# Oat groat metabolites across nitrogen fertiliser rates at three UK field trials

Four winter oat cultivars were grown in split-plot field trials at ADAS Rosemaund in 2014 and 2015 and at Lydbury North in 2014. Each trial had a series of ammonium nitrate rates from none up to 200–280 kg N/ha, split over spring growth stages. Groats from all four cultivars at each rate were extracted with aqueous methanol and profiled by reverse-phase UHPLC-MS in negative mode. The Lydbury North site started with much more residual soil nitrogen than the Rosemaund sites.

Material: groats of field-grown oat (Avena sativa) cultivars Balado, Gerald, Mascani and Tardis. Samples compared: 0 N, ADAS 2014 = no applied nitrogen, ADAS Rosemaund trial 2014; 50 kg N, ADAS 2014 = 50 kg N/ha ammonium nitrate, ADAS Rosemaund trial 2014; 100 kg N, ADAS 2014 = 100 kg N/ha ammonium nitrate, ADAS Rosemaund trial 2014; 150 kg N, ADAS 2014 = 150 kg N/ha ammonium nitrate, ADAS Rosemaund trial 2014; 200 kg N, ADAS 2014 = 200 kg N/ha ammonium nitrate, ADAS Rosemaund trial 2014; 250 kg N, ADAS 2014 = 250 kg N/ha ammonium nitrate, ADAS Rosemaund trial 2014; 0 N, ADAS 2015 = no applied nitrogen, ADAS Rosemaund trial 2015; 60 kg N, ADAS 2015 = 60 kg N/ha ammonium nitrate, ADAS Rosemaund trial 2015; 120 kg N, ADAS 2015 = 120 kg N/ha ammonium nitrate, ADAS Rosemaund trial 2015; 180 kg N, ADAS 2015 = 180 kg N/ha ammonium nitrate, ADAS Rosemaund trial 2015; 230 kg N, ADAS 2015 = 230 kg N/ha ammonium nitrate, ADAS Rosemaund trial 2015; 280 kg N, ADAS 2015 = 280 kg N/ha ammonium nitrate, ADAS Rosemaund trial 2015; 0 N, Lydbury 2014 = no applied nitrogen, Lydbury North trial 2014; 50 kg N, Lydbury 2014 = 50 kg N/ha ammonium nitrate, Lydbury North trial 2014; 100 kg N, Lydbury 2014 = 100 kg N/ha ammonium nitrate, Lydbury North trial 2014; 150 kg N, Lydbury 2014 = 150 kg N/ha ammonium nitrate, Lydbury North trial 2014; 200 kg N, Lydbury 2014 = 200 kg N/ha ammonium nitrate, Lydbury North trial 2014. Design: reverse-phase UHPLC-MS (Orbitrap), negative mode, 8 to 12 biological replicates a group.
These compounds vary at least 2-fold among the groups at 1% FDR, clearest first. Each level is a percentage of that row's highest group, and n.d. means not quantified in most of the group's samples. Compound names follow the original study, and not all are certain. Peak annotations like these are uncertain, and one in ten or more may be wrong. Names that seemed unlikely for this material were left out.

name,"0 N, ADAS 2014","50 kg N, ADAS 2014","100 kg N, ADAS 2014","150 kg N, ADAS 2014","200 kg N, ADAS 2014","250 kg N, ADAS 2014","0 N, ADAS 2015","60 kg N, ADAS 2015","120 kg N, ADAS 2015","180 kg N, ADAS 2015","230 kg N, ADAS 2015","280 kg N, ADAS 2015","0 N, Lydbury 2014","50 kg N, Lydbury 2014","100 kg N, Lydbury 2014","150 kg N, Lydbury 2014","200 kg N, Lydbury 2014"
LPC 18:2,6,20,14,15,22,19,27,47,73,72,89,100,31,40,82,65,93
LPC 18:0,10,21,19,21,29,28,23,44,58,64,75,86,34,45,79,68,100
LPC 18:3,13,23,21,24,33,34,28,43,58,62,75,74,45,57,81,76,100
LPC 16:0,14,24,22,25,36,38,29,49,62,70,85,86,40,57,79,70,100
Tryptophan,20,38,60,90,82,74,15,22,45,65,58,44,15,20,53,80,100
Histidine,31,84,100,81,60,44,19,48,60,53,40,41,24,55,84,70,38
Avenanthramide B or Avenanthramide H (tentative),92,68,61,49,44,36,100,56,49,22,27,26,95,45,32,31,23
Glutamic acid,53,65,68,44,81,100,30,25,26,31,32,38,74,62,60,66,70
LPC 18:1,27,41,38,41,52,55,49,64,79,87,90,95,56,73,87,90,100
Asparagine,49,34,34,41,54,89,44,37,41,71,82,100,37,31,30,37,52
Avenanthramide G,61,50,37,29,27,35,100,61,49,20,27,23,81,40,24,26,19
Vitexin,41,44,55,54,62,68,77,78,73,99,98,100,44,48,43,58,65
Isoorientin,80,80,66,45,52,34,100,92,49,34,38,25,90,66,56,38,33
Avenanthramide B,70,52,56,47,37,41,100,62,61,46,45,38,61,42,41,35,37
Avenanthramide A,57,49,46,41,35,41,100,73,55,53,49,49,57,42,41,37,37
Avenanthramide C,59,56,52,47,37,43,100,69,55,51,44,46,62,45,40,38,38
LPE 18:1,53,56,67,58,54,42,100,83,71,54,61,50,72,72,69,81,82
LPE 18:2,15,29,22,25,38,36,29,48,53,54,61,52,35,46,75,82,100
Isovitexin,52,57,51,48,49,42,100,74,62,65,55,50,58,52,55,42,34
Caffeic acid,58,59,62,59,62,81,71,60,65,86,84,100,44,44,39,50,56

Within each trial, lysophosphatidylcholines and tryptophan generally rise with applied nitrogen, while avenanthramides and isoorientin fall, with avenanthramides highest in the unfertilised 2015 plots. Differences between sites or years may reflect soil and season as well as nitrogen, so they are best read within a trial.